Title: Effect of oral quercetin on metabolites in the lower esophagus of rats with reflux esophagitis (negative mode)

Rats with surgically induced reflux esophagitis (partial cardia muscle incision plus partial pylorus ligation) were given either quercetin (100 mg/kg) or saline by gavage twice daily for 14 days. Quercetin is a plant flavonol with antioxidant and anti-inflammatory properties. Lower esophageal tissue was then profiled by untargeted LC-MS in negative mode.

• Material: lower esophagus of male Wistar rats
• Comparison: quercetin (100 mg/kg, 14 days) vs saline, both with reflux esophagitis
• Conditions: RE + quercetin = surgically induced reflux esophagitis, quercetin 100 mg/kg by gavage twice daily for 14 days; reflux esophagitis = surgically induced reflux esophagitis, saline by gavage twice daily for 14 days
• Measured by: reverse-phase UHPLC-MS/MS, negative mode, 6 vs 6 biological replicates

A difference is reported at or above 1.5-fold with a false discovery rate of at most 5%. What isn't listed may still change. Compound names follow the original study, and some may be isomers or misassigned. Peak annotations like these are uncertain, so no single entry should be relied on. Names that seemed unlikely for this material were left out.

Of 75 compounds compared, 5 were higher and 5 lower in “RE + quercetin” than in “reflux esophagitis”.

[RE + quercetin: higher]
molecule,fold,replicates_agreeing
Isocitric acid,2.4x,6/6
Deoxyinosine,2.3x,6/6
Citric acid,2x,6/6
LPC 20:4,1.8x,6/6
LPC 20:3,1.6x,6/6

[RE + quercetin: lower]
compound,fold,replicates_agreeing
Tauro-beta-muricholic acid,14x,6/6
Taurodeoxycholic acid,5.4x,6/6
IMP,1.9x,6/6
LPE 18:0,1.7x,6/6
Glycerol 3-phosphate,1.5x,6/6

With quercetin, tauro-beta-muricholic acid and taurodeoxycholic acid are much lower, and citric and isocitric acid are higher. The study had no quercetin-only group in healthy rats. Lower bile acid levels may therefore reflect less reflux injury as much as any direct action of quercetin on esophageal metabolism.